Title: Metabolite changes in Arabidopsis thaliana seedlings after 2 h of air desiccation

Whole 11-day-old Arabidopsis thaliana Col-0 seedlings, grown on nylon membranes over agar, were lifted from the medium and left to dry in air for 2 h. They were compared with seedlings left on the plates. This rapid water deficit mimics drought and causes a large loss of fresh weight.

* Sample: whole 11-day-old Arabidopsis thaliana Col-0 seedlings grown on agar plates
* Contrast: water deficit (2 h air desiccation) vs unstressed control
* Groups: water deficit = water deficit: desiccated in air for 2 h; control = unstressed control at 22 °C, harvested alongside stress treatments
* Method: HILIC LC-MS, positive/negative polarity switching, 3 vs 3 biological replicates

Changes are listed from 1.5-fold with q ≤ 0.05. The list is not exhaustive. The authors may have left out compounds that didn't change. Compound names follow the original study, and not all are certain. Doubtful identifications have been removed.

Of 41 compounds compared, 11 were higher and 9 lower in “water deficit” than in “control”.

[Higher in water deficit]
* Cysteine	28x, 3/3 agree, q=0.003
* GABA	5.6x, 3/3 agree, q=0.002
* Leucine	4.3x, 3/3 agree, q=0.01
* Phenylalanine	4.1x, 3/3 agree, q=0.003
* Tyrosine	4.1x, 3/3 agree, q=0.002
* Tryptophan	2.8x, 3/3 agree, q=0.002
* Valine	2.8x, 3/3 agree, q=0.003
* Citric acid	2.2x, 3/3 agree, q=0.02
* Alanine	1.8x, 3/3 agree, q=0.008
* Proline	1.8x, 3/3 agree, q=0.03
* Histidine	1.6x, 3/3 agree, q=0.01

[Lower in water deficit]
* Dihydroxyacetone phosphate	13x, 3/3 agree, q=0.05
* GMP	2.9x, 3/3 agree, q=0.005
* Glucose 6-phosphate	2.8x, 3/3 agree, q=0.005
* Urea	2.4x, 3/3 agree, q=0.04
* Pyruvic acid	2.4x, 3/3 agree, q=0.005
* Ribose 5-phosphate	2.1x, 3/3 agree, q=0.02
* 2-Oxoglutaric acid	2.1x, 3/3 agree, q=0.005
* Malic acid	1.7x, 3/3 agree, q=0.02
* Fructose	1.7x, 3/3 agree, q=0.03

Cysteine, GABA and the branched-chain and aromatic amino acids rise, a pattern typical of drought-induced stress metabolism. Phosphorylated intermediates fall, with dihydroxyacetone phosphate, glucose 6-phosphate and ribose 5-phosphate all down, as do pyruvate and 2-oxoglutarate. Because desiccated seedlings have lost water, levels per fresh weight may be partly inflated.